Small molecules in mature water buffalo milk (Bubalus bubalis) by HILIC LC-MS, negative ion mode

Milk from Guangxi water buffaloes was sampled at least two weeks after calving and kept frozen. Cold methanol, acetonitrile and water extraction removed proteins and some of the fat, leaving small polar compounds. These were separated by hydrophilic interaction chromatography and detected by high-resolution mass spectrometry in negative ion mode.

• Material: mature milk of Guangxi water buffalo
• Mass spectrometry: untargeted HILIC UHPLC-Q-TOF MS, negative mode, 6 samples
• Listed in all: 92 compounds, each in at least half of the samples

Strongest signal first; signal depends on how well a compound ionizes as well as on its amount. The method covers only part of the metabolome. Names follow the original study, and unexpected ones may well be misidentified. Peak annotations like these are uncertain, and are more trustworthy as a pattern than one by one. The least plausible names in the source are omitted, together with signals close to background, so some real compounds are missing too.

• Palmitic acid
• Oleic acid
• Citric acid
• Malic acid
• Allantoin
• 2-Hydroxyglutaric acid
• Glycerophosphoethanolamine
• Uridine
• Stearic acid
• Glutamic acid
• N-Acetylglucosamine 1-phosphate
• Orotic acid
• 2-Oxoglutaric acid
• Palmitoleic acid
• Taurine
• Benzoic acid
• Pentadecanoic acid
• Gluconic acid
• LPE 18:1
• Isoleucine
• 4-Pyridoxic acid
• 3-Hydroxybutyric acid
• cis-Aconitic acid
• N-Acetylneuraminic acid
• 2-Hydroxyisocaproic acid
• Ketoleucine
• Arachidonic acid
• Myristoleic acid
• LPE 16:0
• CDP-ethanolamine
• UDP-glucuronic acid
• IMP
• GMP
• 6-Phosphogluconic acid
• PI 36:2
• Glycerol 3-phosphate
• PE 36:3
• LPE 18:2
• PE 36:2
• PC 34:2
• PE 34:2
• Galactose
• PI 16:0_18:1
• PS 18:0_18:2
• LPC 18:0
• Valine
• PC 36:3
• 3'-Galactosyllactose
• 2-Hydroxybutyric acid
• PI 38:4
• Uric acid
• FA 20:1
• PE 36:4
• Kynurenic acid
• Serine
• Indoxyl sulfate
• Phosphoethanolamine
• FA 13:0
• Proline
• Riboflavin
• Hydroxyphenyllactic acid
• PC 36:4
• PE 34:1
• N-Acetylglucosamine
• Pyridoxal
• Arachidic acid
• PE 34:3
• N-Acetylglutamic acid
• Fucose
• PC 32:2
• PC 34:3
• Hypotaurine
• Carbamoylaspartic acid
• Cholesterol sulfate
• Deoxyinosine
• PE 38:5
• PI 38:5
• PE 32:1
• PS 16:0_18:1
• Pseudouridine
• 6'-Sialyl-N-acetyllactosamine
• 2-Phosphoglyceric acid
• Ornithine
• PE P-16:0/20:4
• 3-Hydroxyoctanoic acid
• Azelaic acid
• Dihydroxyacetone phosphate
• Deoxycytidine
• PS 18:0_20:4
• Ascorbic acid
• Isobutyrylglycine
• FA 24:1

Palmitic and oleic acid lead, followed closely by the citric acid cycle intermediates citric and malic acid. Allantoin and orotic acid, both prominent in ruminant milk, rank high too. Ranks reflect ionization efficiency as well as amount.